Serum phospholipids in fatal versus asymptomatic COVID-19 (negative-mode lipidomics)

Serum lipids from critically ill adults with COVID-19 who later died were compared with those from infected adults without symptoms. Patients with major comorbidities had been excluded. Lipids were measured by untargeted reversed-phase LC-MS in negative ion mode.

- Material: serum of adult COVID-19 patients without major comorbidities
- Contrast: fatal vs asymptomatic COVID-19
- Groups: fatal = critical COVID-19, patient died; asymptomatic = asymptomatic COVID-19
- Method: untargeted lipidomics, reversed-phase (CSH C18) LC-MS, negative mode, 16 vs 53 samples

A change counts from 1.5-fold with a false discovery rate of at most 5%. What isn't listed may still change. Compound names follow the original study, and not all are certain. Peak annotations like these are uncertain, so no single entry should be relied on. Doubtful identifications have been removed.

Of 41 compounds compared, 23 were higher and 3 lower in “fatal” than in “asymptomatic”.

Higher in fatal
PE 16:0_20:5: 4.5×, 15/16 agree; PE 16:0_18:1: 4.1×, 16/16 agree; PE 18:1_22:6: 3.6×, 16/16 agree; PE 16:0_18:2: 3.2×, 16/16 agree; PE 16:0_22:6: 3×, 15/16 agree; PE 16:0_20:4: 2.7×, 16/16 agree; PE 18:1_20:4: 2.7×, 16/16 agree; PE O-18:0_18:2: 2.5×, 13/16 agree; PE 18:1_18:2: 2.4×, 16/16 agree; PE 18:0_20:5: 2.4×, 15/16 agree; PE 18:0_22:5: 2.3×, 15/16 agree; LPI 16:0: 2.3×, 16/16 agree; PE 18:0_22:6: 2.3×, 14/16 agree; PE 18:0_20:4: 2.1×, 16/16 agree; LPI 18:1: 2.1×, 16/16 agree; PE 18:0_20:3: 1.9×, 14/16 agree; PE 18:0_18:1: 1.9×, 15/16 agree; PE 18:0_18:2: 1.9×, 16/16 agree; LPI 18:0: 1.9×, 16/16 agree; PE 16:0_20:3: 1.9×, 14/16 agree; LPI 20:4: 1.8×, 14/16 agree; LPI 18:2: 1.8×, 15/16 agree; PE P-16:0/18:1: 1.8×, 14/16 agree.

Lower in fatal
PE P-16:0_20:4: 2.6×, 16/16 agree; PE O-16:0_22:5: 2.1×, 14/16 agree; PE P-18:1_20:4: 2.1×, 16/16 agree.

Most diacyl PE species and the lysophosphatidylinositols are higher in fatal cases. In contrast, the plasmalogen and ether PE species PE P-16:0_20:4, PE P-18:1_20:4 and PE O-16:0_22:5 are lower, though PE O-18:0_18:2 and PE P-16:0/18:1 are higher. These patients were in intensive care, and ventilation, drugs and feeding may contribute to the differences.